TG 18:1_40:5

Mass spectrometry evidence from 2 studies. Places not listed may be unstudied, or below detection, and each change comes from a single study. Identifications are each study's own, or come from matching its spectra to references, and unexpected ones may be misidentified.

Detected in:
- breast cancer cell lines (Homo sapiens) — 1 study
- EO771 cells (Mus musculus) — 1 study

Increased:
- palmitoleic acid (5 µM, 2 days) vs DMSO [mouse EO771 breast cancer cells]: 3× (n=3)